ST 27:1;O

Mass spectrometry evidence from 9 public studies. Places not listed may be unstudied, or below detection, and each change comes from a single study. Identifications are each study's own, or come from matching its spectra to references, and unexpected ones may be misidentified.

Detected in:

* iPSC-derived brain organoids (Homo sapiens) [1 study]
* blood serum (Homo sapiens) [1 study]
* urine (Homo sapiens) [1 study]
* THP-1 macrophages (Homo sapiens) [1 study]
* heart (Mus musculus) [1 study]
* liver (Mus musculus) [1 study]
* brain (Mus musculus) [1 study]
* bone marrow-derived megakaryocytes (Mus musculus) [1 study]
* cerebral cortex (Mus musculus) [1 study]